== Glu-Gln ==

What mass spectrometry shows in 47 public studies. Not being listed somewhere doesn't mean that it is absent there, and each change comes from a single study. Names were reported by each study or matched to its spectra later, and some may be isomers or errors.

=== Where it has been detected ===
• blood serum (Mus musculus)  3 studies
• blood serum (Homo sapiens)  2 studies
• feces (Homo sapiens)  2 studies
• liver (Mus musculus)  2 studies
• feces (Mus musculus)  2 studies
• colon (Mus musculus)  2 studies
• whole body (Anopheles coluzzii with Plasmodium falciparum)  1 study
• liver (Aquarana catesbeiana)  1 study
• mycelium (Aspergillus fumigatus)  1 study
• midgut (Bombyx mori)  1 study
• whole organism (Bombyx mori)  1 study
• jejunum (Bos grunniens)  1 study
• jejunum (Bos grunniens with Escherichia coli)  1 study
• jejunum (Bos grunniens with Escherichia coli with Pediococcus pentosaceus)  1 study
• ovary (Canis lupus familiaris)  1 study
• ovary (Capra hircus)  1 study
• uterus (Capra hircus)  1 study
• pistil (Clematis)  1 study
• intestinal contents (Cyprinus carpio)  1 study
• cecal contents (Gallus gallus)  1 study
• jejunal contents (Gallus gallus)  1 study
• root (Glycine max)  1 study
• blood plasma (Homo sapiens)  1 study
• colon (Homo sapiens)  1 study
• CD14+ monocytes (Homo sapiens)  1 study
• AGS cells (Homo sapiens with Helicobacter pylori)  1 study
• AGS cells (Homo sapiens with Helicobacter pylori with Latilactobacillus sakei)  1 study
• AGS cells (Homo sapiens)  1 study
• colorectum (Homo sapiens)  1 study
• duodenal contents (Mus musculus)  1 study
• jejunal contents (Mus musculus)  1 study
• ileal contents (Mus musculus)  1 study
• colon contents (Mus musculus)  1 study
• feces (Mus musculus with Romboutsia ilealis)  1 study
• femur (Mus musculus)  1 study
• medial prefrontal cortex (Mus musculus)  1 study
• blood plasma (Mus musculus)  1 study
• brain (Mus musculus)  1 study
• colonic contents (Mus musculus)  1 study
• intestinal contents (Mus musculus)  1 study
• intestinal contents (Mus musculus with Escherichia coli)  1 study
• liver (Oncorhynchus mykiss)  1 study
• feces (Panthera tigris altaica)  1 study
• blood plasma (Rattus norvegicus)  1 study
• feces (Rattus norvegicus)  1 study
• cultured cells (Streptomyces ambofaciens)  1 study
• feces (Sus scrofa)  1 study
• pupa (Telenomus remus)  1 study
• compost (microbial community with Agaricus bisporus)  1 study

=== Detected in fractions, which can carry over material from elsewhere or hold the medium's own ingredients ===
• cell suspension culture, soluble fraction (Arabidopsis thaliana)  1 study
• cultured cells, culture medium (Aspergillus fumigatus)  1 study
• cultured cells, culture medium (Enterococcus faecium)  1 study
• cultured cells, culture medium (Lactobacillus plantarum)  1 study

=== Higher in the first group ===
• cholecystectomy vs sham operation, 6 weeks after surgery [serum of C57BL/6 mice]: 2× (n=6)

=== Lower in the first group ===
• traumatic intracerebral hemorrhage vs controls [human blood serum]: 2.5× (n=10)
• left-sided tubular adenocarcinoma vs matched normal colon [left colon tissue from colorectal cancer patients]: 2× (n=10)

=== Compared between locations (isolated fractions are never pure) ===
• colonic vs duodenal contents, control mice [Mus musculus]: 3.1× lower (n=6)